## Metabolites detected in positive ion mode in rhizomes of Paris polyphylla var. yunnanensis

Paris polyphylla var. yunnanensis is a perennial herb valued for the steroidal saponins in its rhizome, such as the polyphyllins, which are glycosides of the aglycones diosgenin and pennogenin. Rhizomes of cultivated plants grown for 3 to 8 years were freeze-dried, extracted in aqueous methanol and analysed by targeted liquid chromatography–tandem mass spectrometry. This page lists compounds named in positive ion mode across all ages together.

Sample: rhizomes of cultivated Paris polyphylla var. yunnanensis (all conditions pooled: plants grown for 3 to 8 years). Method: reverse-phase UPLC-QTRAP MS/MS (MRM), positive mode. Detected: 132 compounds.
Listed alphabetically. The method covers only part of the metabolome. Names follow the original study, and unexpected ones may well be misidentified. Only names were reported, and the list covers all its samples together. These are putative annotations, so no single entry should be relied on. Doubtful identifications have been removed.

(25R)-26-O-beta-D-Glucopyranosyl-furost-5(6),20(22)-diene-1beta,3beta,26-triol-3-O-beta-D-glucopyranoside
1-Aminocyclopropanecarboxylic acid
5'-Methylthioadenosine
Adenine
Adenosine (tentative)
AMP
Arginine
Asp-Glu
Asparagine
Betaine
Biotin
Catechin (tentative)
CDP-choline
Choline
Chonglouoside SL-1
Chonglouoside SL-11
Chonglouoside SL-12
Citrulline
CMP
Collettiside I
Cycloartenol
Cys-Gly
Cystathionine
Cytidine
Cytosine
dAMP
Diosgenin
Diosgenin 3-O-glucosyl(1->4)rhamnosyl(1->4)rhamnosyl(1->2)glucoside (tentative)
Diosgenin 3-O-rhamnosyl(1->4)rhamnosyl(1->2)glucoside
Epicatechin (tentative)
FA 18:3
GABA
gamma-Glu-Leu
gamma-Glu-Tyr
gamma-Glu-Val
Glu-Glu
Glutamic acid
Glutamine
Gly-Glu
Glycerophosphocholine
Glycine
GMP
Guanine
Guanosine
Histidine
Hypoxanthine
Ile-Phe
IMP
Indole-3-carboxaldehyde
Isoleucine (tentative)
Isoquercitrin (tentative)
Leu-Arg
Leu-Asp
Leu-Leu
Leu-Phe
Leucine (tentative)
LPC 16:0
LPC 18:1
LPC 18:2
LPC 18:3
LPE 16:0
LPE 18:1 (tentative)
LPE 18:2
LPE 18:3
Lys-Ala
Lys-Asp (tentative)
Lys-Gly
Lys-Phe
Lys-Thr
Lys-Tyr
Lysine
Maltotriose
Met-Arg
Met-Thr
Methionine
Methionine sulfoxide
MG 18:1
MG 18:3
MG 18:3 (tentative)
Monoacylglycerol 18:3 (tentative)
N-Acetylputrescine
Nicotianamine
Nicotinamide
Nicotinic acid
Ornithine
Parisvietnaside A
Parisvietnaside C or Chonglouoside SL-19
Parisyunnanoside B (tentative)
Parisyunnanoside D
Parisyunnanoside E (tentative)
Pennogenin 3-O-rhamnosyl(1->4)glucoside
Pennogenin-Glc-Glc-Rha-Rha-Xyl
Pennogenin-Glc-Glc-Xyl
Pennogenin-Rha-Glc-Glc-Glc
Phe-Ala
Phe-Ser
Phenylalanine
Phosphocholine
Phytosphingosine
Pipecolic acid
Polyphyllin C (tentative)
Polyphyllin E
Polyphyllin H (tentative)
Polyphyllin I (tentative)
Polyphyllin III
Polyphyllin VI (tentative)
Pro-Asn
Pro-Asp
Pro-Pro
Proline (tentative)
Prosapogenin A
Prosapogenin B (tentative)
Protodioscin
Putrescine
Pyridoxal
Pyridoxine
Riboflavin
S-Adenosylhomocysteine
S-Adenosylmethionine
Serine
Spermine
Sphinganine
Thr-Thr
Threonine
Tryptophan
Tyr-Ala
Tyr-His
Tyr-Leu
Tyrosine (tentative)
Val-Leu
Val-Phe
Valine

A large share of the names are steroidal saponins characteristic of the genus, including polyphyllins, chonglouosides, parisyunnanosides, protodioscin and a series of diosgenin and pennogenin glycosides, together with the free aglycone diosgenin and the sterol precursor cycloartenol. The rest are mostly amino acids, small peptides, nucleosides and lysophospholipids. Many saponin assignments are tentative, and glycosides differing only in sugar order or linkage are hard to tell apart by this method.